Title: Metabolites detected in Helicobacter pylori cells by negative-mode reversed-phase LC-MS/MS

Helicobacter pylori, the gastric bacterium linked to ulcers and stomach cancer, was grown to logarithmic phase, washed free of medium and extracted with cold aqueous methanol. The list combines compounds identified in untreated cultures and in cultures exposed to antimicrobial peptides, which generally act by disrupting bacterial membranes. Identifications come from matching accurate mass and MS/MS spectra against public databases.

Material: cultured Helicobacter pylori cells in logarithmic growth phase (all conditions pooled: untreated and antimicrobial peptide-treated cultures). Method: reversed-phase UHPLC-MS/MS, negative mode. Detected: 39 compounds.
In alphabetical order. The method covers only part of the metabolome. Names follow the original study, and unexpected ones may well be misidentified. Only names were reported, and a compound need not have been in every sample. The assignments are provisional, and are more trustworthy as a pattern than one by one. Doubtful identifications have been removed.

  3-Dehydroshikimic acid
  ADP
  Ala-Ile
  Ala-Ser
  Ala-Val
  AMP
  Asp-Phe
  Citric acid
  D-Alanyl-D-alanine
  Deoxyinosine
  FAD
  FMN
  Glu-Asn
  Glu-Val
  Glutamic acid
  Gly-Gln
  Gly-Glu
  Gly-Lys
  Hypoxanthine
  Ile-Gly
  Ile-Ser
  Inosine
  Leu-Asp
  Leu-Leu
  Leu-Ser
  Leu-Val
  LPE 14:0
  N-Acetylglucosamine 1-phosphate
  Phe-Gln
  Phenylpyruvic acid
  Pro-Gln
  Pro-Ser
  Thymidine
  UDP
  UDP-N-acetylmuramic acid
  UMP
  Val-Ala
  Xanthosine
  Xanthosine 5'-monophosphate

Precursors of the cell wall stand out: UDP-N-acetylmuramic acid, D-alanyl-D-alanine and N-acetylglucosamine 1-phosphate are all steps toward peptidoglycan. Purine nucleosides and bases such as inosine, xanthosine and hypoxanthine, together with the flavin cofactors FAD and FMN, point to nucleotide turnover and redox metabolism. Many dipeptides are listed, and mass spectra alone cannot tell leucine from isoleucine or fix residue order, so the exact sequences are tentative.